# SM 40:2;2O

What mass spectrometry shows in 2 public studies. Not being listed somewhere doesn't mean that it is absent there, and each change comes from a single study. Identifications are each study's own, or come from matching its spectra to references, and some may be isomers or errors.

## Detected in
- AGS cells (Homo sapiens)	1 study
- AGS cells (Homo sapiens with Human gammaherpesvirus 4)	1 study
- cerebral cortex (Mus musculus)	1 study

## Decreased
- C6-ceramide vs DMSO, uninfected cells, in human AGS gastric carcinoma cells: 2.8× (n=3)
- C6-ceramide vs DMSO, EBV-infected cells, in human AGS gastric carcinoma cells: 2.9× (n=3)